# Liver metabolite changes after carbon tetrachloride injury in mice (HILIC negative-ion LC-MS)

Male C57BL/6J mice were gavaged with saline for ten days. They were then injected intraperitoneally with carbon tetrachloride in olive oil, or with olive oil alone, and their livers were profiled. Carbon tetrachloride is converted by cytochrome P450 2E1 into a reactive trichloromethyl radical, which causes oxidative stress, lipid peroxidation and hepatocyte necrosis.

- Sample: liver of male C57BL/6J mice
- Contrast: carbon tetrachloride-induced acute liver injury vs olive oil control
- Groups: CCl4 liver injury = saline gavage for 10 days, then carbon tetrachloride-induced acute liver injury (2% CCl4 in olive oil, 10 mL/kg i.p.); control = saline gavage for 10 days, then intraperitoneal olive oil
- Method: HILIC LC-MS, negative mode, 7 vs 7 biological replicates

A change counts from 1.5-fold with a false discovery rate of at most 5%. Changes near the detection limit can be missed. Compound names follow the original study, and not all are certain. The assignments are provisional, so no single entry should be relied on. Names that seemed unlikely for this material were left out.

Of 134 compounds tested, 10 were higher and 8 lower in “CCl4 liver injury” than in “control”.

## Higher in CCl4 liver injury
Molecule	Fold change	Consistent replicates
Ophthalmic acid	3.7-fold	7/7
Pyridoxal	2.2-fold	7/7
Glutathione	2-fold	7/7
UDP-glucuronic acid	1.8-fold	7/7
Glutamine	1.8-fold	7/7
Indoxyl sulfate	1.8-fold	7/7
N-Acetylglutamic acid	1.7-fold	7/7
N-Acetylglucosamine 1-phosphate	1.7-fold	7/7
LPG 18:1	1.6-fold	7/7
3-Hydroxybutyric acid	1.5-fold	7/7

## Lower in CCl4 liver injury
Name	Fold change	Consistent replicates
Ketoleucine	3.5-fold	7/7
3-Methyl-2-oxobutanoic acid	3.2-fold	7/7
Kynurenic acid	3.1-fold	7/7
Malonic acid	2-fold	6/7
PS 38:4	1.8-fold	7/7
Deoxycholic acid	1.8-fold	7/7
Pyruvic acid	1.5-fold	7/7
PE 36:4	1.5-fold	7/7

Ophthalmic acid rises most. It is a glutathione analogue made by the same enzymes and is used as a marker of hepatic oxidative stress, and glutathione itself is also higher. The branched-chain keto acids ketoleucine and 3-methyl-2-oxobutanoic acid, and kynurenic acid, fall about threefold.